**Amino acids in spent medium of a coevolved Saccharomyces cerevisiae isolate compared with its parental strain**

A riboflavin-auxotrophic yeast, with RIB4 and RIB5 deleted, was serially co-cultured with Lactiplantibacillus plantarum so that the bacterium had to supply riboflavin and the yeast could in turn feed the bacterium. Single yeast isolates were taken from the evolved communities. Amino acids in their spent medium were compared with those of the starting strain by HILIC LC-MS.

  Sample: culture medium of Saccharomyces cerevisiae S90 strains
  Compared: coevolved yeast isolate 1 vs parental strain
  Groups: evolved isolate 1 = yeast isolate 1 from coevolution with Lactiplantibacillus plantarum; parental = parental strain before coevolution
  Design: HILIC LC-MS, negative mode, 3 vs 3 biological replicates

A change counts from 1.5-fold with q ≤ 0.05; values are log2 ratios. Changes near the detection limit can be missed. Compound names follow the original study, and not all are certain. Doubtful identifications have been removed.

Of 6 compounds compared, 2 were higher and 1 lower in “evolved isolate 1” than in “parental”.

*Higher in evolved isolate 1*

| compound | log2 fold change | replicates agreeing | q |
| --- | --- | --- | --- |
| Alanine | +1.8 | 3/3 | 0.05 |
| Glutamic acid | +1.5 | 3/3 | 0.0006 |

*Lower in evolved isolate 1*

| name | log2 fold change | replicates agreeing | q |
| --- | --- | --- | --- |
| Glutamine | -1.5 | 3/3 | 0.0006 |

Alanine and glutamate are higher and glutamine is lower in this isolate's spent medium. The glutamine and glutamate shifts are of similar size in every coevolved yeast isolate tested, which suggests a shared adaptation. Each isolate is a separate clone, so strain-specific background changes cannot be excluded.